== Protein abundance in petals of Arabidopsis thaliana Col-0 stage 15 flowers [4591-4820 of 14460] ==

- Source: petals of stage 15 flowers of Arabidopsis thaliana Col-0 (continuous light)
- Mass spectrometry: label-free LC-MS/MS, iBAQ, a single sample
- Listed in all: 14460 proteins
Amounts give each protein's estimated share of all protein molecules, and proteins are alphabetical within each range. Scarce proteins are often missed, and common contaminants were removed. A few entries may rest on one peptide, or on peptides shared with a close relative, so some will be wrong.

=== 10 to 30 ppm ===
ABCB20 (ABC transporter B family member 20); ABCG36 (ABC transporter G family member 36); ACD11 (Accelerated cell death 11); ADT2 (Arogenate dehydratase/prephenate dehydratase 2, chloroplastic); AERO2 (Endoplasmic reticulum oxidoreductin-2); AFPH2 (AFP homolog 2); AGO2 (Protein argonaute 2); AHP3 (Histidine-containing phosphotransfer protein 3); AOX1B (Ubiquinol oxidase 1b, mitochondrial); AP5M (AP-5 complex subunit mu); ARP3 (Actin-related protein 3); At1g03440 (Leucine-rich repeat (LRR) family protein); At1g06650 (1-aminocyclopropane-1-carboxylate oxidase homolog 3); At1g07210 (Small ribosomal subunit protein bS18c); At1g09740 ((thale cress) hypothetical protein); At1g09920 (TRAF-type domain-containing protein); AT1G11765; At1g16210 (Coiled-coil domain-containing protein); At1g19430 (Probable methyltransferase PMT28); At1g22510 (E3 ubiquitin-protein ligase RNF170); At1g30440 (BTB/POZ domain-containing protein At1g30440); At1g43560 (Thioredoxin Y2, chloroplastic); At1g49750 (At1g49750); At1g50570 (At1g50570); At1g51250 (Uncharacterized protein); At1g52540 (non-specific serine/threonine protein kinase); At1g54220 (Dihydrolipoyllysine-residue acetyltransferase component 3 of pyruvate dehydrogenase complex, mitochondrial).
At1g54530 (EF-hand domain-containing protein); At1g55840 (At1g55840/F14J16_2); At1g56145 (non-specific serine/threonine protein kinase); At1g71480 (Nuclear transport factor 2 (NTF2) family protein); At1g74640 (Alpha/beta-Hydrolases superfamily protein); At1g77700 (Pathogenesis-related thaumatin superfamily protein); At1g78200 (Probable protein phosphatase 2C 17); AT1G79070; At2g03270 (DNA helicase); At2g04690 (Pyridoxamine 5'-phosphate oxidase family protein); At2g16900 (Expressed protein); At2g25355 (Ribosomal RNA-processing protein 40); At2g26780 (ARM repeat superfamily protein); At2g27730 (Uncharacterized protein At2g27730, mitochondrial); At2g33630 (3-beta hydroxysteroid dehydrogenase/isomerase domain-containing protein); At2g35410 (Putative chloroplast RNA binding protein); At2g41600 (Mitochondrial glycoprotein family protein); At3g01800 (Ribosome-recycling factor, chloroplastic); At3g02480 (Stress-induced protein KIN2-like); At3g03590 (DM2 domain-containing protein); At3g06410 (Zinc finger CCCH domain-containing protein 34); AT3G06670; At3g07810 (Putative RNA-binding protein); At3g08930 (LIMR family protein At3g08930); At3g10455 (Plant self-incompatibility protein S1 family protein); At3g12370 (Large ribosomal subunit protein uL10c); At3g12760 (Defective in cullin neddylation protein).
At3g18240 (Small ribosomal subunit protein mS35 mitochondrial conserved domain-containing protein); At3g19120 (AT3g19120/MVI11_3); At3g19508 (LYR motif-containing protein At3g19508); AT3G24420; At3g26100 (RCC1-like domain-containing protein); At3g33530 (Transducin family protein / WD-40 repeat family protein); At3g45740 (Hydrolase family protein / HAD-superfamily protein); At3g48380 (Probable Ufm1-specific protease); At3g49601 (Pre-mRNA-splicing factor); At3g52570 (AT3g52570/F22O6_50); At3g53390 (Transducin/WD40 repeat-like superfamily protein); At3g57790 (Pectin lyase-like superfamily protein); AT3G58110; At3g61490 (Pectin lyase-like superfamily protein); At4g01040 (Chitinase domain-containing protein 1); AT4G02720; At4g04614 (At4g04614); AT4G10060; At4g10280 ((thale cress) hypothetical protein); At4g11175 (Translation initiation factor IF-1, chloroplastic); At4g12790 (GPN-loop GTPase 3); At4g16710 ((thale cress) hypothetical protein); At4g24860 (P-loop containing nucleoside triphosphate hydrolases superfamily protein); At4g33500 (Probable protein phosphatase 2C 62); At5g12240 (Uncharacterized protein); At5g13560 (At5g13560); At5g14120 ((thale cress) hypothetical protein).
At5g14450 (GDSL esterase/lipase At5g14450); At5g16870 (peptidyl-tRNA hydrolase); At5g19150 (ATP-dependent (S)-NAD(P)H-hydrate dehydratase); At5g19440 (NAD-dependent epimerase/dehydratase domain-containing protein); At5g19680 (Protein phosphatase 1 regulatory inhibitor subunit PPP1R7 homolog); At5g20970 (HSP20-like chaperones superfamily protein); At5g22860 (AT5G22860 protein); At5g24810 (ABC1 family protein); At5g25070 (Neurofilament light protein); At5g35200 (Putative clathrin assembly protein At5g35200); AT5G39600; AT5G42000; At5g50100 (Uncharacterized protein At5g50100, chloroplastic); At5g52970 (Thylakoid lumenal 15.0 kDa protein 2, chloroplastic); At5g55050 (GDSL esterase/lipase At5g55050); At5g63410 (Protein kinase domain-containing protein); At5g64790 (glucan endo-1,3-beta-D-glucosidase); AT5G64910; At5g66290 (BLOC-1-related complex subunit 5); ATG16 (Autophagy-related protein 16); ATMAP4K; BBD1 (Bifunctional nuclease 1); BGLU31 (Beta-glucosidase 31); BHLH128 (Transcription factor bHLH128); BLH4 (BEL1-like homeodomain protein 4); CAMTA2 (Calmodulin-binding transcription activator 2); CHLH (Magnesium-chelatase subunit ChlH, chloroplastic).
CID4 (Polyadenylate-binding protein-interacting protein 4); CJD1 (Protein CHLOROPLAST J-LIKE DOMAIN 1, chloroplastic); CML26 (Probable calcium-binding protein CML26); CML49 (Probable calcium-binding protein CML49); COQ5 (2-methoxy-6-polyprenyl-1,4-benzoquinol methylase, mitochondrial); CPFTSY (Cell division protein FtsY homolog, chloroplastic); CPK13 (Calcium-dependent protein kinase 13); CPK8 (Calcium-dependent protein kinase 8); CRK5 (CDPK-related kinase 5); CSLC4 (Xyloglucan glycosyltransferase 4); CUTA (Protein CutA, chloroplastic); CYP97B3 (Cytochrome P450 97B3, chloroplastic); DAD1 (Dolichyl-diphosphooligosaccharide--protein glycosyltransferase subunit DAD1); DGS1 (Protein DGS1, mitochondrial); DIN4 (2-oxoisovalerate dehydrogenase subunit beta 2, mitochondrial); EDD1 (Glycine--tRNA ligase, chloroplastic/mitochondrial 2); ERDJ3A (DnaJ protein ERDJ3A); EXPB3 (Expansin-B3); FC2 (Ferrochelatase-2, chloroplastic); FDC2 (Ferredoxin C 2, chloroplastic); FIS1A (Mitochondrial fission 1 protein A); FLA10 (Fasciclin-like arabinogalactan protein 10); FLN2 (Fructokinase-like 2, chloroplastic); GDPDL1 (Glycerophosphodiester phosphodiesterase GDPDL1); GH3.6 (Indole-3-acetic acid-amido synthetase GH3.6); GN (ARF guanine-nucleotide exchange factor GNOM); GOS12 (Golgi SNAP receptor complex member 1-2).
GRXC3 (Glutaredoxin-C3); GRXS2 (Monothiol glutaredoxin-S2); HOL3 (Probable thiol methyltransferase 2); HSPRO2 (Nematode resistance protein-like HSPRO2); IAR1 (IAA-alanine resistance protein 1); ILL3 (IAA-amino acid hydrolase ILR1-like 3); IMPA6 (Importin subunit alpha-6); IP5P15 (Type II inositol polyphosphate 5-phosphatase 15); IQM3 (IQ domain-containing protein IQM3); KEA1 (K(+) efflux antiporter 1, chloroplastic); KEG (E3 ubiquitin-protein ligase KEG); KIN14A (Kinesin-like protein KIN-14A); KIN14B (Kinesin-like protein KIN-14B); KTI5 (Kunitz trypsin inhibitor 5); LARP6A (La-related protein 6A); LCB2b (Long chain base biosynthesis protein 2b); LIP2 (Octanoyltransferase LIP2, mitochondrial); LIP5 (Protein HOMOLOG OF MAMMALIAN LYST-INTERACTING PROTEIN 5); LYSA1 (Diaminopimelate decarboxylase 1, chloroplastic); MBD2 (Methyl-CpG-binding domain-containing protein 2); MED9 (Mediator of RNA polymerase II transcription subunit 9); MFL1 (Protein MITOFERRINLIKE 1, chloroplastic); ML1 (Protein MEI2-like 1); MSI5 (WD-40 repeat-containing protein MSI5); NAGLU (Alpha-N-acetylglucosaminidase); NPY5 (Phototropic-responsive NPH3 family protein NPY5); NUDT2 (Nudix hydrolase 2).
OSCA1 (Hyperosmolality-gated Ca2+ permeable channel 1.1); OVA1 (Methionine--tRNA ligase, chloroplastic/mitochondrial); PCO4 (Plant cysteine oxidase 4); PDF2 (Homeobox-leucine zipper protein PROTODERMAL FACTOR 2); PFD3 (Prefoldin subunit 3); PFK6 (ATP-dependent 6-phosphofructokinase 6); PMI1 (Protein PLASTID MOVEMENT IMPAIRED 1); PNP1 (Polyribonucleotide nucleotidyltransferase 1, chloroplastic); POT13 (Potassium transporter 13); PP2A2 (Serine/threonine-protein phosphatase PP2A-2 catalytic subunit); PP2C64 (Probable protein phosphatase 2C 64); PPC3 (Phosphoenolpyruvate carboxylase 3); PPX1 (Serine/threonine-protein phosphatase PP-X isozyme 1); PRDA1 (Protein PEP-RELATED DEVELOPMENT ARRESTED 1, chloroplastic); PROPEP1 (Precursor of elicitor peptide 1); PRP40A (Pre-mRNA-processing protein 40A); PRS3 (Ribose-phosphate pyrophosphokinase 3, chloroplastic); PSAE2 (Photosystem I reaction center subunit IV B, chloroplastic); PTI13 (PTI1-like tyrosine-protein kinase 3); PUP14 (Purine permease 14); RABA5C (Ras-related protein RABA5c); RAP74 (Transcription initiation factor IIF subunit alpha); RBM25 (RNA-binding motif protein 25); REIL1 (Cytoplasmic 60S subunit biogenesis factor REI1 homolog 1); RFC2 (Replication factor C subunit 2); RFC5 (Replication factor C subunit 5); RGLG1 (E3 ubiquitin-protein ligase RGLG1).
RH52 (DEAD-box ATP-dependent RNA helicase 52); RH7 (DEAD-box ATP-dependent RNA helicase 7); RIBA2 (Monofunctional riboflavin biosynthesis protein RIBA 2, chloroplastic); RLP54 (Receptor-like protein 54); RNJ (Ribonuclease J); RP1 (Pyruvate, phosphate dikinase regulatory protein 1, chloroplastic); RPL35 (Large ribosomal subunit protein bL35c); RPL35D (Large ribosomal subunit protein uL29w); RPS4D (Small ribosomal subunit protein eS4x); RPS7 (Small ribosomal subunit protein uS7m); RS2Z32 (Serine/arginine-rich splicing factor RS2Z32); SAE2 (SUMO-activating enzyme subunit 2); SCAMP4 (Secretory carrier-associated membrane protein 4); SCD2 (Coiled-coil domain-containing protein SCD2); SCL5 (Scarecrow-like protein 5); SCPL50 (Serine carboxypeptidase-like 50); SIA1 (Sialyltransferase-like protein 1); SPS4 (Sucrose-phosphate synthase 4); SRK2I (Serine/threonine-protein kinase SRK2I); SRT2 (NAD-dependent protein deacylase SRT2); SSL4 (Protein STRICTOSIDINE SYNTHASE-LIKE 4); STA1 (Protein STABILIZED1); STY46 (Serine/threonine-protein kinase STY46); SUC1 (Sucrose transport protein SUC1); SWI3C (SWI/SNF complex subunit SWI3C); TATA (Sec-independent protein translocase protein TATA, chloroplastic); TDT (Tonoplast dicarboxylate transporter).
TET6 (Tetraspanin-6); TGA6 (Transcription factor TGA6); TMK3 (Receptor-like kinase TMK3); TOL6 (TOM1-like protein 6); TPR4; TPS14 (S-(+)-linalool synthase, chloroplastic); TRX1 (Thioredoxin H1); U1A (U1 small nuclear ribonucleoprotein A); UBP5 (Ubiquitin carboxyl-terminal hydrolase 5); VPS24-1 (Vacuolar protein sorting-associated protein 24 homolog 1); VPS52 (Vacuolar protein sorting-associated protein 52 A); WHY2 (Single-stranded DNA-binding protein WHY2, mitochondrial); WIN2 (Probable protein phosphatase 2C 59); ZFWD2 (Zinc finger CCCH domain-containing protein 63).